Glycolic acid

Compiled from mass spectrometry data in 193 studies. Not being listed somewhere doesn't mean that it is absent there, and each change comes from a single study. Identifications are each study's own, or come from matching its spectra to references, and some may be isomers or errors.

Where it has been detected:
blood serum (Mus musculus)  19 studies
feces (Mus musculus)  14 studies
feces (Homo sapiens)  13 studies
blood plasma (Homo sapiens)  11 studies
blood serum (Homo sapiens)  8 studies
liver (Mus musculus)  8 studies
urine (Homo sapiens)  7 studies
blood plasma (Mus musculus)  4 studies
cecal contents (Gallus gallus)  3 studies
colon contents (Mus musculus)  3 studies
kidney (Mus musculus)  3 studies
blood serum (Rattus norvegicus)  3 studies
leaf (Arabidopsis thaliana)  2 studies
root (Arabidopsis thaliana)  2 studies
seed (Arabidopsis thaliana)  2 studies
rumen fluid (Bos taurus)  2 studies
cultured cells (Candida glabrata)  2 studies
cultured cells (Escherichia coli)  2 studies
blood serum (Gallus gallus)  2 studies
saliva (Homo sapiens)  2 studies
urine (Mus musculus)  2 studies
brain (Mus musculus)  2 studies
leaf (Nicotiana tabacum)  2 studies
feces (Rattus norvegicus)  2 studies
urine (Rattus norvegicus)  2 studies
blood serum (Sus scrofa)  2 studies
cultured cells (Acinetobacter baumannii)  1 study
cultured cells (Alexandrium pacificum)  1 study
cultured cells (Alexandrium sp.)  1 study
leaf (Amaranthus caudatus)  1 study
leaf (Amaranthus cruentus)  1 study
leaf (Amaranthus hypochondriacus)  1 study
cultured cells (Amphidinium sp.)  1 study
shoot (Arabidopsis thaliana)  1 study
seedling (Arabidopsis thaliana)  1 study
cell suspension culture (Arabidopsis thaliana)  1 study
aerial parts (Arabidopsis thaliana)  1 study
shoot (Arachis hypogaea)  1 study
conidia (Aspergillus nidulans)  1 study
mesophyll cells (Brassica napus)  1 study
guard cells (Brassica napus)  1 study
leaf (Camelina sativa)  1 study
leaf (Camellia sinensis)  1 study
rumen fluid (Capra hircus)  1 study
cultured cells (Chaetoceros sp.)  1 study
cultured cells (Chlamydomonas reinhardtii)  1 study
needle (Cryptomeria fortunei)  1 study
leaf (Cucumis sativus)  1 study
larva (Danio rerio)  1 study
cultured cells (Ditylum sp.)  1 study
cultured cells (Dunaliella sp.)  1 study
cultured cells (Emiliania huxleyi)  1 study
blood plasma (Equus caballus)  1 study
trophozoites (Giardia duodenalis)  1 study
trophozoites (Giardia duodenalis with Giardia lamblia virus)  1 study
leaf (Glycine soja)  1 study
root (Glycine soja)  1 study
liver (Homo sapiens)  1 study
HCCLM3 cells (Homo sapiens)  1 study
nasal lavage fluid (Homo sapiens)  1 study
vagina (Homo sapiens)  1 study
dried blood spot (Homo sapiens)  1 study
breast milk (Homo sapiens)  1 study
synovial fluid (Homo sapiens)  1 study
biliary organoids (Homo sapiens)  1 study
oropharynx (Homo sapiens)  1 study
SCC13 cells (Homo sapiens)  1 study
Lu-139 xenograft tumor (Homo sapiens with Mus musculus)  1 study
neuroepithelial stem cells (Homo sapiens)  1 study
Jurkat cells (Homo sapiens)  1 study
MOLT-16 cells (Homo sapiens)  1 study
ascending aorta (Homo sapiens)  1 study
leaf (Hordeum vulgare)  1 study
grain (Hordeum vulgare)  1 study
shoot (Lotus japonicus)  1 study
feces (Manis javanica with Manis pentadactyla)  1 study
hepatocellular carcinoma (Mus musculus)  1 study
feces (Mus musculus with Rhizopus microsporus)  1 study
colon (Mus musculus)  1 study
liver tumor (Mus musculus)  1 study
J2 macrophages (Mus musculus)  1 study
J2 macrophages (Mus musculus with Cowpox virus)  1 study
gastrocnemius muscle (Mus musculus)  1 study
gut contents (Mus musculus)  1 study
fetal serum (Mus musculus)  1 study
cecal content (Mus musculus)  1 study
leaf (Nicotiana tabacum with Enterobacter hormaechei)  1 study
seed (Oryza sativa)  1 study
blood serum (Ovis aries)  1 study
rumen contents (Ovis aries)  1 study
fruit (Panax ginseng)  1 study
hepatopancreas (Penaeus vannamei)  1 study
cultured cells (Phaeodactylum tricornutum)  1 study
phloem (Populus tremula)  1 study
cambium (Populus tremula)  1 study
expanding xylem (Populus tremula)  1 study
mature xylem (Populus tremula)  1 study
root (Populus x canescens)  1 study
root (Populus x canescens with Paxillus involutus)  1 study
cultured cells (Prymnesium sp.)  1 study
liver (Rattus norvegicus)  1 study
colon (Rattus norvegicus)  1 study
esophagus (Rattus norvegicus)  1 study
cecal contents (Rattus norvegicus)  1 study
blood plasma (Rattus norvegicus)  1 study
lung (Rattus norvegicus)  1 study
ovary (Solanum lycopersicum)  1 study
tuber (Solanum tuberosum)  1 study
cultured cells (Staphylococcus aureus)  1 study
blood plasma (Sus scrofa)  1 study
liver (Sus scrofa)  1 study
cultured cells (Synechococcus sp.)  1 study
cultured cells (Thalassiosira sp.)  1 study
leaf (Vitis vinifera)  1 study
leaf (Withania somnifera)  1 study
agricultural soil (microbial community)  1 study
rhizosphere (microbial community)  1 study
rhizosphere soil (microbial community)  1 study
hot spring microbial mat (microbial community)  1 study
supragingival dental plaque (microbial community with Homo sapiens)  1 study
rhizosphere soil (microbial community with Glycine max)  1 study

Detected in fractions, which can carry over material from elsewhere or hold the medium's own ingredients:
seedling, exudate (Arabidopsis thaliana)  1 study
leaf surface, surface wash (Arabidopsis thaliana)  1 study
cultured cells, outer membrane vesicles (Escherichia coli)  1 study
leaf, aqueous extract (Ilex paraguariensis)  1 study
cultured cells, culture medium (Rhizopus microsporus)  1 study
cultured cells, extracellular vesicles (Shewanella oneidensis)  1 study
cultured cells, culture medium (Streptomyces sp. HU2014)  1 study

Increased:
surgically resected human ascending aorta tissue; thoracic aortic aneurysm vs non-diseased aorta: 1.7x (n=21)
colon tissue of male C57BL/6 mice; DSS-induced colitis vs healthy control: 2.6x (n=6)
Staphylococcus aureus strain BPH2760 cells; human serum vs RPMI medium: 1.8x (n=6)
Staphylococcus aureus strain BPH2819 cells; human serum vs RPMI medium: 1.8x (n=6)
Staphylococcus aureus strain BPH2900 cells; human serum vs RPMI medium: 2x (n=6)
Staphylococcus aureus strain BPH2947 cells; human serum vs RPMI medium: 1.7x (n=6)
Staphylococcus aureus strain BPH2986 cells; human serum vs RPMI medium: 2x (n=6)
cells of the clinical Escherichia coli isolate MS14387; pooled human serum vs RPMI medium (2 h): 2.6x (n=5)
colonic feces of Sprague-Dawley rats; podophyllotoxin vs control: 2.6x (n=7)
feces of male BALB/c mice; 3% DSS colitis (7 days) vs untreated control: 3.3x (n=8)
top 5 mm of a hot spring chlorophototrophic microbial mat (Mushroom Spring, Yellowstone); mid-day (13:30 h) vs night (01:00 h): 1.8x (n=3)
leaves of 2-month-old greenhouse-grown Amaranthus cruentus plants; cultivar Hopi Red Dye vs Golden Giant: 2.9x (n=3)
mesophyll apoplastic fluid from leaves of barley (Hordeum vulgare cv. Morex); X. translucens pv. undulosa vs water infiltration, 24 h: 1.5x (n=4)
leaves of young glasshouse-grown Camelina sativa plants from a diversity panel of accessions; drought (15–20% soil water content) vs well-watered, same accessions: 2.1x (n=34)
needles of mature Cryptomeria fortunei trees; winter vs summer: 1.8x (n=3)
urine of female C57BL/6 mice; TCDD 3 µg/kg vs sesame oil vehicle (every 4 days, day 26): 2.7x (n=5)
urine of female C57BL/6 mice; TCDD 10 µg/kg vs sesame oil vehicle (every 4 days, day 26): 3.8x (n=5)
urine of female C57BL/6 mice; TCDD 30 µg/kg vs sesame oil vehicle (every 4 days, day 26): 3.7x (n=4)

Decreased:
serum of male C57BL/6 mice; high-dose Artemisia argyi aqueous extract pretreatment vs none, both given intratracheal LPS: 1.8x (n=5)
blood serum of 87-week-old female C57BL/6J mice; calorie restriction (fasted overnight) vs ad libitum feeding (not fasted): 1.7x (n=8)
Candida glabrata cells incubated in DMEM; ASN2 deletion vs wild type, both 3 h in DMEM: 1.8x (n=6)
cells of clinical Acinetobacter baumannii isolates grown in LB medium to OD600 1.0; low-virulent vs high-virulent clinical strains: 1.5x (n=10)
roots of Populus x canescens microcuttings grown in vitro on agar; Paxillus involutus inoculation vs non-inoculated, both under 0.75 mM Pb(NO3)2: 13x (n=3)
shoots of 28-day-old soil-grown Lotus japonicus Gifu plants; 75 mM NaCl from germination vs no salt: 1.6x (n=5)